Title: Glycitin

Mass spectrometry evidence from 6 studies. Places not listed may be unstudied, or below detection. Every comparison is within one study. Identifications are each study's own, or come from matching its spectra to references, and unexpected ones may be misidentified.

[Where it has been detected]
jejunal contents (Gallus gallus); 1 study
seed (Glycine max); 1 study
feces (Mus musculus); 1 study
colon contents (Mus musculus); 1 study
gut contents (Mus musculus); 1 study

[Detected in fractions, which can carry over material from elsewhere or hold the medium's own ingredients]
root, root exudates (Glycine max); 1 study

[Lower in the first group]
leaves of Glycine max plants at 85 days | high-protein low-oil substitution line vs Suinong14 | 2.7-fold (n=5)